LPA 18:3

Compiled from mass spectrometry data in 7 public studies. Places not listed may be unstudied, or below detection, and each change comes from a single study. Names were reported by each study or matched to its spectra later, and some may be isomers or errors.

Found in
• leaf (Camellia sinensis); 1 study
• seed (Camellia weiningensis); 1 study
• leaf (Chimonobambusa quadrangularis); 1 study
• cultured cells (Chlorella sp.); 1 study
• plant-based burger (Cicer arietinum with Beta vulgaris with Daucus carota with Allium cepa with Allium sativum with Avena sativa with Manihot esculenta); 1 study
• leaf (Nicotiana tabacum with Bacillus velezensis); 1 study
• leaf (Nicotiana tabacum); 1 study